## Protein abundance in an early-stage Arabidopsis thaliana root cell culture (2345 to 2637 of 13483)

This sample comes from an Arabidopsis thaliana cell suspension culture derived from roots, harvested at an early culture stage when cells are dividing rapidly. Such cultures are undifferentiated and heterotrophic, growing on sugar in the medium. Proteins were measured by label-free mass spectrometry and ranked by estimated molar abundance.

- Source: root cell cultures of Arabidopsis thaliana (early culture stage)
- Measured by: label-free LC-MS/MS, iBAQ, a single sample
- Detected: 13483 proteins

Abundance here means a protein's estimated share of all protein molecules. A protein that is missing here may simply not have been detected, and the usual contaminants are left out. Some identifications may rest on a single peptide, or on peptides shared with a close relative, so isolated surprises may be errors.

| symbol | protein name | abundance (ppm) |
| --- | --- | --- |
| At4g20150 | Excitatory amino acid transporter | 71 |
| HLB1 | Protein HLB1 | 70 |
| At5g42850 | Thioredoxin-like protein Clot | 70 |
| XCT | Protein XAP5 CIRCADIAN TIMEKEEPER | 70 |
| SLP2 | Shewanella-like protein phosphatase 2 | 70 |
| ATXR2 | Histone-lysine N-methyltransferase ATXR2 | 70 |
| At3g13990 | GBF-interacting protein 1 N-terminal domain-containing protein | 70 |
| BSL1 | Serine/threonine-protein phosphatase BSL1 | 70 |
| PRS3 | Ribose-phosphate pyrophosphokinase 3, chloroplastic | 70 |
| FPGS1 | Folylpolyglutamate synthase | 70 |
| MO2 | Monooxygenase 2 | 70 |
| UBC13 | Ubiquitin-conjugating enzyme E2 13 | 70 |
| At5g61330 | Uncharacterized protein | 70 |
| DWF5 | 7-dehydrocholesterol reductase | 70 |
| MCM7 | DNA replication licensing factor MCM7 | 70 |
| LRS1 |  | 70 |
| AXL1 | NEDD8-activating enzyme E1 regulatory subunit AXL | 70 |
| HEMB1 | Delta-aminolevulinic acid dehydratase 1, chloroplastic | 70 |
| At3g21215 | RRM domain-containing protein | 70 |
| LOX1 | Linoleate 9S-lipoxygenase 1 | 70 |
| At3g15410 | Leucine-rich repeat (LRR) family protein | 70 |
| At4g35850 | Pentatricopeptide repeat-containing protein At4g35850, mitochondrial | 70 |
| PGM | Phosphoglycerate mutase-like protein | 70 |
| RRP6L2 | Protein RRP6-like 2 | 70 |
| G6PD5 | Glucose-6-phosphate 1-dehydrogenase 5, cytoplasmic | 70 |
| At3g22520 | DUF7081 domain-containing protein | 70 |
| VLN3 | Villin-3 | 70 |
| RRP45B | Exosome complex component RRP45B | 69 |
| SMC3 | Structural maintenance of chromosomes protein 3 | 69 |
| At2g20390 | Cytochrome oxidase complex assembly protein | 69 |
| At5g11760 | (thale cress) hypothetical protein | 69 |
| RPL21 | Large ribosomal subunit protein bL21c | 69 |
| RGTA1 | Geranylgeranyl transferase type-2 subunit alpha 1 | 69 |
| SAD2 | Importin beta-like SAD2 | 69 |
| At1g72090 | Threonylcarbamoyladenosine tRNA methylthiotransferase | 69 |
| At1g42480 | TLR4 regulator/MIR-interacting MSAP protein | 69 |
| NF-YB11 | DNA polymerase II subunit B4 | 69 |
| ACBP1 | Acyl-CoA-binding domain-containing protein 1 | 69 |
| AT5G16660 |  | 69 |
| UBP7 | Ubiquitin carboxyl-terminal hydrolase 7 | 69 |
| HDA15 | Histone deacetylase 15 | 69 |
| SAM1 | S-adenosylmethionine synthase 1 | 69 |
| IREH1 | Probable serine/threonine protein kinase IREH1 | 69 |
| At1g50380 | Prolyl endopeptidase | 69 |
| RS31 | Serine/arginine-rich splicing factor RS31 | 69 |
| NRPB9A | DNA-directed RNA polymerases II, IV and V subunit 9A | 69 |
| At5g58490 | NAD-dependent epimerase/dehydratase domain-containing protein | 69 |
| NOC2 | Nucleolar complex-associated protein 2 | 68 |
| S-RBP11 | Small RNA-binding protein 11, chloroplastic | 68 |
| PNP1 | Polyribonucleotide nucleotidyltransferase 1, chloroplastic | 68 |
| P4H7 | Probable prolyl 4-hydroxylase 7 | 68 |
| LPCAT1 | Lysophospholipid acyltransferase 1 | 68 |
| AAE7 | Acetate/butyrate--CoA ligase AAE7, peroxisomal | 68 |
| SF1 | Splicing factor-like protein 1 | 68 |
| IBR3 | Probable acyl-CoA dehydrogenase IBR3 | 68 |
| At3g22290 | Endoplasmic reticulum vesicle transporter protein | 68 |
| FBA2 | Fructose-bisphosphate aldolase 2, chloroplastic | 68 |
| CCOAOMT1 | Caffeoyl-CoA O-methyltransferase 1 | 68 |
| BGLU42 | Beta-glucosidase 42 | 68 |
| AT3G56430 |  | 68 |
| At5g14910 | AT5g14910/F2G14_30 | 68 |
| CHC1 | Clathrin heavy chain 1 | 68 |
| MTP1 | Metal tolerance protein 1 | 68 |
| LIP1P | Lipoyl synthase, chloroplastic | 68 |
| At4g02820 | Pentatricopeptide repeat-containing protein At4g02820, mitochondrial | 68 |
| SCL28 | Serine/arginine-rich SC35-like splicing factor SCL28 | 68 |
| At4g38930 | Ubiquitin fusion degradation UFD1 family protein | 68 |
| At3g18240 | Small ribosomal subunit protein mS35 mitochondrial conserved domain-containing protein | 68 |
| SQD1 | UDP-sulfoquinovose synthase, chloroplastic | 68 |
| DJ1E | DJ-1 protein homolog E | 68 |
| HCC2 | Protein SCO1 homolog 2, mitochondrial | 68 |
| EDA7 |  | 68 |
| XTH22 | Xyloglucan endotransglucosylase/hydrolase protein 22 | 68 |
| NUCL2 | Nucleolin 2 | 68 |
| PAE2 | Proteasome subunit alpha type-5-B | 68 |
| PYD2 | Dihydropyrimidinase | 67 |
| PAP2 | Probable plastid-lipid-associated protein 2, chloroplastic | 67 |
| OEP80 | Outer envelope protein 80, chloroplastic | 67 |
| At5g06590 | Uncharacterized protein | 67 |
| At1g64760 | Glucan endo-1,3-beta-glucosidase 8 | 67 |
| EXPA6 | Expansin-A6 | 67 |
| At5g16450 | Putative 4-hydroxy-4-methyl-2-oxoglutarate aldolase 2 | 67 |
| At5g02540 | NAD(P)-binding Rossmann-fold superfamily protein | 67 |
| LACS9 | Long chain acyl-CoA synthetase 9, chloroplastic | 67 |
| RDM16 | Protein RDM16 | 67 |
| JMJ14 | Lysine-specific demethylase JMJ14 | 67 |
| TPR1 |  | 67 |
| At5g12120 | (thale cress) hypothetical protein | 67 |
| ACA8 | Calcium-transporting ATPase 8, plasma membrane-type | 67 |
| At1g14820 | AT1G14820 protein | 67 |
| At5g64160 | (thale cress) hypothetical protein | 67 |
| ASNAP2 | Alpha-soluble NSF attachment protein 2 | 67 |
| CPRD49 | GDSL esterase/lipase CPRD49 | 67 |
| AAAS | Aladin | 67 |
| At5g09620 | Octicosapeptide/Phox/Bem1p family protein | 67 |
| GET3B | ATPase GET3B | 67 |
| MAP1B | Methionine aminopeptidase 1B, chloroplastic | 66 |
| ERF086 | Ethylene-responsive transcription factor ERF086 | 66 |
| AL1 | PHD finger protein ALFIN-LIKE 1 | 66 |
| SEC15B | Exocyst complex component SEC15B | 66 |
| SYP121 | Syntaxin-121 | 66 |
| BIO2 | Biotin synthase, mitochondrial | 66 |
| GDPDL3 | Glycerophosphodiester phosphodiesterase GDPDL3 | 66 |
| At5g10780 | ER membrane protein complex subunit 4 | 66 |
| ECI3 | Enoyl-CoA delta isomerase 3 | 66 |
| ATRPC14 |  | 66 |
| At3g02880 | Probable inactive receptor kinase At3g02880 | 66 |
| At4g08520 | Coatomer subunit zeta-3 | 66 |
| SMC1 | Structural maintenance of chromosomes protein 1 | 66 |
| At1g06900 | Nardilysin-like | 66 |
| KIWI | RNA polymerase II transcriptional coactivator KIWI | 66 |
| At5g08100 | Isoaspartyl peptidase/L-asparaginase 1 | 66 |
| At3g51050 | FG-GAP repeat-containing protein | 66 |
| OEP7 | Outer envelope membrane protein 7 | 66 |
| CYP19-2 | Peptidyl-prolyl cis-trans isomerase CYP19-2 | 66 |
| OVA5 | Lysine--tRNA ligase, chloroplastic/mitochondrial | 66 |
| MSI3 | WD-40 repeat-containing protein MSI3 | 66 |
| At4g33360 | Uncharacterized protein At4g33360 | 66 |
| At5g13560 | At5g13560 | 66 |
| RPL27AC | Large ribosomal subunit protein uL15x | 66 |
| HAG3 | Elongator complex protein 3 | 66 |
| SNF4 | Sucrose nonfermenting 4-like protein | 66 |
| AT5G40660 |  | 66 |
| At4g04200 | Signal peptidase complex subunit 2 | 65 |
| GER2 | Putative GDP-L-fucose synthase 2 | 65 |
| RH52 | DEAD-box ATP-dependent RNA helicase 52 | 65 |
| TYW1 | S-adenosyl-L-methionine-dependent tRNA 4-demethylwyosine synthase | 65 |
| At4g00090 | AT4g00090/F6N15_8 | 65 |
| At5g13360 | Auxin-responsive GH3 family protein | 65 |
| EHD1 | EH domain-containing protein 1 | 65 |
| ABCG36 | ABC transporter G family member 36 | 65 |
| SGS3 | Protein SUPPRESSOR OF GENE SILENCING 3 | 65 |
| GSDA | Guanosine deaminase | 65 |
| PARP2 | Poly [ADP-ribose] polymerase 2 | 65 |
| At1g71430 | Uncharacterized protein | 65 |
| SEC10a | Exocyst complex component SEC10a | 65 |
| ACX1.2 | Putative peroxisomal acyl-coenzyme A oxidase 1.2 | 65 |
| NAR1 | Protein NAR1 | 65 |
| ABH1 | Nuclear cap-binding protein subunit 1 | 65 |
| At5g03460 | (thale cress) hypothetical protein | 65 |
| At2g25950 | PITH domain protein (DUF1000) | 65 |
| NUA | Nuclear-pore anchor | 65 |
| GET3C | ATPase GET3C | 65 |
| At5g06660 | Calcium load-activated calcium channel | 65 |
| NOB1 | RNA-binding NOB1-like protein | 65 |
| PP2AB2 | Serine/threonine protein phosphatase 2A 55 kDa regulatory subunit B beta isoform | 65 |
| At3g01410 | Polynucleotidyl transferase, ribonuclease H-like superfamily protein | 65 |
| At3g07660 | Flocculation protein (DUF1296) | 64 |
| At2g47250 | Probable pre-mRNA-splicing factor ATP-dependent RNA helicase DEAH3 | 64 |
| At5g12320 | (thale cress) hypothetical protein | 64 |
| RIBA2 | Monofunctional riboflavin biosynthesis protein RIBA 2, chloroplastic | 64 |
| FREE1 | Protein FREE1 | 64 |
| At5g40190 | RNA ligase/cyclic nucleotide phosphodiesterase family protein | 64 |
| AT5G01430 |  | 64 |
| At2g18770 | Signal recognition particle receptor subunit beta | 64 |
| NAT6 | Nucleobase-ascorbate transporter 6 | 64 |
| At1g31760 | DM2 domain-containing protein | 64 |
| MLP28 | MLP-like protein 28 | 64 |
| At3g15710 | signal peptidase I | 64 |
| NIA1 | Nitrate reductase [NADH] 1 | 64 |
| CKA2 | Casein kinase II subunit alpha-2 | 64 |
| TGD2 | Protein TRIGALACTOSYLDIACYLGLYCEROL 2, chloroplastic | 64 |
| EMB1796 | Pentatricopeptide repeat-containing protein At3g49240, mitochondrial | 64 |
| TKL-2 | Transketolase-2, chloroplastic | 64 |
| CLPB4 | Chaperone protein ClpB4, mitochondrial | 64 |
| DCAF1 | DDB1- and CUL4-associated factor homolog 1 | 64 |
| At3g03070 | NADH dehydrogenase [ubiquinone] iron-sulfur protein 6, mitochondrial | 64 |
| BCAT3 | Branched-chain-amino-acid aminotransferase 3, chloroplastic | 64 |
| GAUT1 | Polygalacturonate 4-alpha-galacturonosyltransferase | 63 |
| COX1 | Cytochrome c oxidase subunit 1 | 63 |
| At1g08580 | (thale cress) hypothetical protein | 63 |
| BDX | Protein BIIDXI | 63 |
| RNR1 | Ribonucleoside-diphosphate reductase large subunit | 63 |
| TOM7-2 | Mitochondrial import receptor subunit TOM7-2 | 63 |
| ACLB-1 | ATP-citrate synthase beta chain protein 1 | 63 |
| At5g15750 | U3 small nucleolar ribonucleoprotein protein IMP3 | 63 |
| TRM11 |  | 63 |
| RH40 | DEAD-box ATP-dependent RNA helicase 40 | 63 |
| 3BETAHSD/D1 | 3beta-hydroxysteroid-dehydrogenase/decarboxylase isoform 1 | 63 |
| At1g27530 | Ubiquitin-fold modifier-conjugating enzyme 1 | 63 |
| At4g35785 | RNA-binding (RRM/RBD/RNP motifs) family protein | 63 |
| At2g47380 | Probable cytochrome c oxidase subunit 5C-1 | 63 |
| At1g53645 | Uncharacterized protein At1g53645 | 63 |
| COIL | Coilin | 63 |
| At2g14880 | DM2 domain-containing protein | 63 |
| RNP1 | Heterogeneous nuclear ribonucleoprotein 1 | 63 |
| SDH2-2 | Succinate dehydrogenase [ubiquinone] iron-sulfur subunit 2, mitochondrial | 63 |
| BBR | E3 ubiquitin ligase BIG BROTHER-related | 62 |
| At5g27820 | (thale cress) hypothetical protein | 62 |
| RRA3 | Arabinosyltransferase RRA3 | 62 |
| AT2G04280 |  | 62 |
| WHY1 | Single-stranded DNA-binding protein WHY1, chloroplastic | 62 |
| ERD7 | Protein EARLY-RESPONSIVE TO DEHYDRATION 7, chloroplastic | 62 |
| QPT | Nicotinate-nucleotide pyrophosphorylase [carboxylating], chloroplastic | 62 |
| At3g18790 | (thale cress) hypothetical protein | 62 |
| GLUTRBP | Glutamyl-tRNA reductase-binding protein, chloroplastic | 62 |
| RNR2A | Ribonucleoside-diphosphate reductase small chain A | 62 |
| TIM22-4 | Mitochondrial import inner membrane translocase subunit TIM22-4 | 62 |
| CHR11 | ISWI chromatin-remodeling complex ATPase CHR11 | 62 |
| SSL12 | Protein STRICTOSIDINE SYNTHASE-LIKE 12 | 62 |
| At5g48020 | 2-oxoglutarate (2OG) and Fe(II)-dependent oxygenase superfamily protein | 62 |
| ARI13 | Probable E3 ubiquitin-protein ligase ARI13 | 62 |
| At2g45990 | Ribosomal RNA small subunit methyltransferase G | 62 |
| PME1 | Pectinesterase 1 | 62 |
| At1g73240 | Nucleoporin protein Ndc1-Nup protein | 62 |
| At3g59630 | 2-(3-amino-3-carboxypropyl)histidine synthase subunit 2 | 62 |
| ERF1-1 | Eukaryotic peptide chain release factor subunit 1-1 | 62 |
| BCAT6 | Branched-chain-amino-acid aminotransferase 6 | 62 |
| At5g13980 | Probable alpha-mannosidase At5g13980 | 62 |
| At1g17130 | Splicing factor YJU2 | 62 |
| DEGP7 | Protease Do-like 7 | 62 |
| PUX7 | Plant UBX domain-containing protein 7 | 62 |
| AL7 | PHD finger protein ALFIN-LIKE 7 | 62 |
| rpl16 | Large ribosomal subunit protein uL16c | 62 |
| IMPA4 | Importin subunit alpha-4 | 62 |
| CPSF160 | Cleavage and polyadenylation specificity factor subunit 1 | 62 |
| SS1 | Starch synthase 1, chloroplastic/amyloplastic | 62 |
| VPS26B | Vacuolar protein sorting-associated protein 26B | 62 |
| IMDH3 | 3-isopropylmalate dehydrogenase 3, chloroplastic | 62 |
| DGS1 | Protein DGS1, mitochondrial | 62 |
| PKP3 | Plastidial pyruvate kinase 3, chloroplastic | 62 |
| RHIP1 | RGS1-HXK1-interacting protein 1 | 61 |
| At1g06200 | Peptidase S24/S26A/S26B/S26C family protein | 61 |
| At3g15180 | ARM repeat superfamily protein | 61 |
| RAD52-1 | DNA repair RAD52-like protein 1, mitochondrial | 61 |
| At4g20830 | Berberine bridge enzyme-like 19 | 61 |
| AT4G14000 |  | 61 |
| RH18 | DEAD-box ATP-dependent RNA helicase 18 | 61 |
| AT5G17270 |  | 61 |
| UFD1 |  | 61 |
| MAD2 | Mitotic spindle checkpoint protein MAD2 | 61 |
| PDIL5-1 | Protein disulfide-isomerase 5-1 | 61 |
| GRF2 | 14-3-3-like protein GF14 omega | 61 |
| AT5G50310 |  | 61 |
| At1g67350 | At1g67350 | 61 |
| HEXO1 | Beta-hexosaminidase 1 | 61 |
| CDC5 | Cell division cycle 5-like protein | 61 |
| CP2 | 2-oxoglutarate and iron-dependent oxygenase domain-containing protein CP2 | 61 |
| At2g14835 | Expressed protein | 61 |
| TOL2 | TOM1-like protein 2 | 61 |
| MSBP2 | Membrane steroid-binding protein 2 | 61 |
| At5g43720 | rRNA-processing protein EFG1 | 61 |
| At5g37475 | Eukaryotic translation initiation factor 3 subunit J | 61 |
| MCCB | Methylcrotonoyl-CoA carboxylase beta chain, mitochondrial | 61 |
| At3g60360 | Probable U3 small nucleolar RNA-associated protein 11 | 61 |
| RPN2B | 26S proteasome non-ATPase regulatory subunit 1 homolog B | 60 |
| At2g46230 | At2g46230/T3F17.12 | 60 |
| ACX2 | Acyl-coenzyme A oxidase 2, peroxisomal | 60 |
| GRF5 | 14-3-3-like protein GF14 upsilon | 60 |
| At5g64460 | Phosphoglycerate mutase-like protein 1 | 60 |
| At1g30470 | SIT4 phosphatase-associated family protein | 60 |
| At1g77550 | At1g77550 | 60 |
| At4g29870 | At4g29870 | 60 |
| ZEU1 | Thymidylate kinase | 60 |
| ATR1 | NADPH--cytochrome P450 reductase 1 | 60 |
| At3g59500 | Integral membrane HRF1 family protein | 60 |
| AP2M | AP-2 complex subunit mu | 60 |
| WDR5A | COMPASS-like H3K4 histone methylase component WDR5A | 60 |
| PAM16L2 | Mitochondrial import inner membrane translocase subunit PAM16 like 2 | 60 |
| GLCAK1 | Glucuronokinase 1 | 60 |
| At3g13410 | 2-C-methyl-D-erythritol 4-phosphate cytidylyltransferase | 60 |
| At2g20060 | Large ribosomal subunit protein uL4m | 60 |
| PPOX2 | Protoporphyrinogen oxidase 2, chloroplastic/mitochondrial | 60 |
| At4g27640 | AT4G27640 protein | 60 |
| At5g26110 | non-specific serine/threonine protein kinase | 60 |
| ALDH3F1 | Aldehyde dehydrogenase family 3 member F1 | 60 |
| BSL2 | Serine/threonine-protein phosphatase BSL2 | 60 |
| PERK1 | Proline-rich receptor-like protein kinase PERK1 | 60 |
| At4g08350 | Putative transcription elongation factor SPT5 homolog 1 | 60 |
| At5g51130 | Probable RNA methyltransferase At5g51130 | 60 |
| AHL15 | AT-hook motif nuclear-localized protein 15 | 60 |
| PCS1 | Glutathione gamma-glutamylcysteinyltransferase 1 | 60 |
| At4g27380 | AT4g27380/M4I22_190 | 59 |
| At4g37660 | AT4g37660/F19F18_150 | 59 |
| PPOX1 | Protoporphyrinogen oxidase 1, chloroplastic | 59 |
| TPR2 | Topless-related protein 2 | 59 |
| At3g55020 | Ypt/Rab-GAP domain of gyp1p superfamily protein | 59 |
| At5g02890 | HXXXD-type acyl-transferase family protein | 59 |
| CCR4-2 | Carbon catabolite repressor protein 4 homolog 2 | 59 |
| At2g41600 | Mitochondrial glycoprotein family protein | 59 |
| At1g64385 | At1g64385 | 59 |
| AT3G01740 |  | 59 |
| NANA | Aspartic proteinase NANA, chloroplast | 59 |
| TRM10 |  | 59 |
| NOC4 | Protein NUCLEOLAR COMPLEX ASSOCIATED 4 | 59 |
| At1g47970 | At1g47970 | 59 |
| SEC23D | Protein transport protein SEC23 D | 59 |
| HSP90-4 | Heat shock protein 90-4 | 59 |
| At5g04420 | Acyl-CoA-binding domain-containing protein | 59 |
| MORF9 | Multiple organellar RNA editing factor 9, chloroplastic | 59 |
| PROC1 | Pyrroline-5-carboxylate reductase | 59 |
| At4g16510 | YbaK/aminoacyl-tRNA synthetase-associated domain-containing protein | 59 |
| At3g09350 | Fes1A | 59 |